## Lipids of whole wild-type Arabidopsis thaliana seedlings (Col-0) without salt

Whole Arabidopsis thaliana Col-0 seedlings were profiled by reverse-phase LC-MS lipidomics in positive ion mode. The seedlings were grown for 10 days on sucrose-containing MS agar, then moved to half-strength MS agar without sucrose or added NaCl for 24 h. They are the unstressed wild-type reference in a study of cytokinin-signalling mutants under salt stress.

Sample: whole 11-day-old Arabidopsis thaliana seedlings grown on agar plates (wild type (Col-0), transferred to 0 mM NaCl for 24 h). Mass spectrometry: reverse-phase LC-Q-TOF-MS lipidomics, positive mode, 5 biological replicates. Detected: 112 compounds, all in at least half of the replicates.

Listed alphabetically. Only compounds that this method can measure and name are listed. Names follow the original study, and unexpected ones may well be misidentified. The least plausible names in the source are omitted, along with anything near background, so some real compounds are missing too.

molecule	detected in
alpha-Tocopherol	5/5
CaGlcSE 16:0	5/5
CaGlcSE 18:2	4/5
CaGlcSE 18:3	5/5
Chlorophyll a	5/5
Chlorophyll b	5/5
Coenzyme Q9	5/5
Daucosterol	5/5
Decaprenol	5/5
DG 34:1	5/5
DG 34:2	5/5
DG 34:3	5/5
DG 36:2	5/5
DG 36:3	5/5
DG 36:4	5/5
DG 36:5	5/5
DG 36:6	5/5
DGDG 34:0	5/5
DGDG 34:1	5/5
DGDG 34:2	5/5
DGDG 34:3	5/5
DGDG 34:4	5/5
DGDG 34:5	5/5
DGDG 34:6	5/5
DGDG 36:2	5/5
DGDG 36:3	5/5
DGDG 36:4	5/5
DGDG 36:5	5/5
DGDG 36:6	5/5
GlcCer 18:1;O3/26:1;O	5/5
HexCer 18:1;O2/16:0;O	5/5
HexCer 18:1;O3/16:0;O	5/5
HexCer 18:1;O3/22:0;O	5/5
HexCer 18:1;O3/24:0;O	5/5
HexCer 18:1;O3/24:1;O	5/5
HexCer 18:1;O3/26:0;O	5/5
LPC 16:0	5/5
LPC 18:2	5/5
Lutein	5/5
MGDG 34:1	5/5
MGDG 34:2	5/5
MGDG 34:3	5/5
MGDG 34:4	5/5
MGDG 34:5	5/5
MGDG 34:6	5/5
MGDG 36:4	5/5
MGDG 36:5	5/5
MGDG 36:6	5/5
PC 32:0	5/5
PC 34:1	5/5
PC 34:2	5/5
PC 34:3	5/5
PC 34:4	5/5
PC 34:5	5/5
PC 34:6	5/5
PC 36:2	5/5
PC 36:3	5/5
PC 36:4	5/5
PC 36:5	5/5
PC 36:6	5/5
PC 38:3	5/5
PE 34:1	5/5
PE 34:2	5/5
PE 34:3	5/5
PE 36:2	5/5
PE 36:3	5/5
PE 36:4	5/5
PE 36:5	5/5
PE 36:6	5/5
PG 34:1	5/5
PG 34:2	5/5
PG 34:3	5/5
PG 34:4	5/5
Pheophorbide A	4/5
Pheophytin a	5/5
Pheophytin b	5/5
PI 34:2	5/5
PI 34:3	5/5
Plastochromanol-8	5/5
Plastoquinone 9	5/5
SiGlcSE 16:0	5/5
SiGlcSE 18:0	5/5
SiGlcSE 18:1	5/5
SiGlcSE 18:2	5/5
SiGlcSE 18:3	5/5
Sitosteryl linoleate	5/5
Sitosteryl linolenate	5/5
SQDG 34:1	5/5
SQDG 34:2	5/5
SQDG 34:3	5/5
SQDG 36:4	5/5
SQDG 36:5	5/5
SQDG 36:6	5/5
TG 50:1	4/5
TG 50:2	4/5
TG 50:4	4/5
TG 50:5	3/5
TG 52:2	4/5
TG 52:3	5/5
TG 52:4	5/5
TG 52:5	5/5
TG 52:6	5/5
TG 52:7	4/5
TG 54:5	5/5
TG 54:6	5/5
TG 54:7	5/5
TG 54:8	5/5
TG 54:9	5/5
TG 56:3	4/5
TG 56:5	5/5
TG 56:6	4/5
Ubiquinol-9	5/5

The list covers the main classes of green tissue. These are the chloroplast galactolipids MGDG and DGDG, the sulfolipid SQDG and phosphatidylglycerol, along with extraplastidic PC and PE, triacylglycerols and ceramide glucosides. It also holds free and acylated steryl glucosides and isoprenoid lipids such as chlorophylls, plastoquinone-9, tocopherol and polyprenols.